**Chloroplast pigments in unpollinated ovaries of the tomato procera mutant versus wild type, four days after anthesis**

Unpollinated ovaries of wild-type Micro-Tom tomato and of its procera mutant were sampled four days after anthesis. procera lacks functional DELLA, the repressor of gibberellin responses, so its ovaries can grow into fruit without pollination, whereas unpollinated wild-type ovaries stay arrested. Chlorophylls and carotenoids were measured by HPLC with photodiode-array detection.

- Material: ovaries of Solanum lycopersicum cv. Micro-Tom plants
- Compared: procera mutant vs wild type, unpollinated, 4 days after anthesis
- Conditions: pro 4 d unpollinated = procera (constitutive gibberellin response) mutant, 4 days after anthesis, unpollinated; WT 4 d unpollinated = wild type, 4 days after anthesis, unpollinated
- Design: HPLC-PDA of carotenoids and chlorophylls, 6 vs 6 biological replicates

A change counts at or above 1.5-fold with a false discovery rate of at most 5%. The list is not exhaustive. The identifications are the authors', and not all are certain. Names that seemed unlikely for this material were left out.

Of 6 compounds tested, none was higher and 3 lower in “pro 4 d unpollinated” than in “WT 4 d unpollinated”.

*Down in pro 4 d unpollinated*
compound,fold_change,same_direction_in,q
Violaxanthin,2-fold,6/6,2e-05
Neoxanthin,1.9-fold,6/6,1e-05
Chlorophyll b,1.5-fold,6/6,0.0004

Violaxanthin, neoxanthin and chlorophyll b are lower in the mutant, resembling the pattern of pollinated wild-type ovaries. Values are per amount of tissue, so the lower levels may partly reflect dilution as the mutant ovaries grow.